9,12,13-TriHOME

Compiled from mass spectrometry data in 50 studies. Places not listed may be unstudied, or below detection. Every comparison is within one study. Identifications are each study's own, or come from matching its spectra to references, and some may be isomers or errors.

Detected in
* feces (Mus musculus)	3 studies
* leaf (Camellia sinensis)	2 studies
* blood plasma (Homo sapiens)	2 studies
* root (Arabidopsis thaliana)	1 study
* whole plant (Arabidopsis thaliana)	1 study
* leaf (Arachis hypogaea)	1 study
* leaf (Avena sativa)	1 study
* rumen fluid (Bos taurus)	1 study
* feces (Bos taurus)	1 study
* leaf (Bougainvillea spectabilis)	1 study
* root (Brassica rapa)	1 study
* seed (Capsicum annuum)	1 study
* placenta (Capsicum annuum)	1 study
* calyx (Capsicum annuum)	1 study
* fruit stalk (Capsicum annuum)	1 study
* pistil (Clematis)	1 study
* hypocotyl (Cucurbita moschata)	1 study
* root (Cucurbita pepo)	1 study
* fruit (Fragaria × ananassa)	1 study
* intestinal contents (Gallus gallus)	1 study
* cecal contents (Gallus gallus)	1 study
* leaf (Ginkgo biloba)	1 study
* colostrum (Homo sapiens)	1 study
* blood serum (Homo sapiens)	1 study
* thrombus (Homo sapiens)	1 study
* saliva (Homo sapiens)	1 study
* nasal mucus (Homo sapiens)	1 study
* feces (Homo sapiens)	1 study
* leaf (Kandelia obovata)	1 study
* flower bud (Malus domestica)	1 study
* feces (Manis javanica with Manis pentadactyla)	1 study
* root (Monochasma savatieri)	1 study
* intestinal contents (Mus musculus)	1 study
* blood plasma (Mus musculus)	1 study
* root (Nicotiana tabacum)	1 study
* leaf (Osmanthus fragrans)	1 study
* leaf (Piper sarmentosum)	1 study
* flower (Piper sarmentosum)	1 study
* fruit (Piper sarmentosum)	1 study
* root (Piper sarmentosum)	1 study
* stem (Piper sarmentosum)	1 study
* leaf (Plantago lanceolata)	1 study
* leaf (Populus deltoides)	1 study
* phloem (Populus deltoides)	1 study
* blood serum (Rattus norvegicus)	1 study
* leaf (Solanum lycopersicum)	1 study
* root tip (Solanum lycopersicum)	1 study
* fruit (Solanum lycopersicum)	1 study
* feces (Sus scrofa)	1 study
* rhizosphere soil (microbial community with Solanum lycopersicum)	1 study
* rhizosphere soil (microbial community with Solanum lycopersicum with Ralstonia solanacearum)	1 study
* stinky tofu brine (microbial community with Glycine max)	1 study

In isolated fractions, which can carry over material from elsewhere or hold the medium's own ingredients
* root exudate, root exudates (Arabidopsis thaliana)	1 study
* leaf, nanovesicles (Eruca vesicaria subsp. sativa)	1 study
* root, root exudate (Gardenia jasminoides)	1 study
* root, root exudates (Musa acuminata)	1 study
* root exudate (Oryza sativa)	1 study

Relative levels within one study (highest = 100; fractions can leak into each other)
* Capsicum annuum: fruit stalk 100, calyx 78, seed 25, placenta 15, down to pericarp 3

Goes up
* rhizosphere soil of tomato (Solanum lycopersicum) plants | Ralstonia solanacearum inoculated vs uninoculated, both at 25 °C | 2× (n=6)
* rhizosphere soil of tomato (Solanum lycopersicum) plants | Ralstonia solanacearum inoculated vs uninoculated, both at 35 °C | 1.9× (n=6)
* roots of Cucurbita pepo cv. Xinhu 105 seedlings | hydrogen-rich water vs water, both with 200 mM NaCl (1 day) | 1.5× (n=3)

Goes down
* colon feces of adult male C57BL/6J mice | subarachnoid hemorrhage vs sham (24 h) | 2.6× (n=7)
* roots of Cucurbita pepo cv. Xinhu 105 seedlings | 200 mM NaCl vs water (1 day) | 1.9× (n=3)
* root exudates of hydroponically grown Oryza sativa Zhonghua 11 plants | PpPEPC1b overexpression vs wild type, both under low phosphate | 1.7× (n=3)

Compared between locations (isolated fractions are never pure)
* Capsicum annuum | calyx vs pericarp | 26× higher (n=3)
* Capsicum annuum | placenta vs pericarp | 4.7× higher (n=3)
* Capsicum annuum | seed vs pericarp | 7.4× higher (n=3)